## FA 24:4

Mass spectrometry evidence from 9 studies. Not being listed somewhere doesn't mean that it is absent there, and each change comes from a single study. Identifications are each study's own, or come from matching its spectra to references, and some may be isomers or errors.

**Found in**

- blood plasma (Homo sapiens)  2 studies
- blood serum (Homo sapiens)  1 study
- esophageal squamous cell carcinoma cells (Homo sapiens)  1 study
- colon (Macaca fascicularis)  1 study
- tear fluid (Mus musculus)  1 study
- blood plasma (Mus musculus)  1 study
- testis (Mus musculus)  1 study

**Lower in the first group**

- chick CAM engraftment vs ex vivo slice culture, day 7, in human primary triple-negative breast cancer patient-derived xenograft tumour tissue: 2.3x (n=3)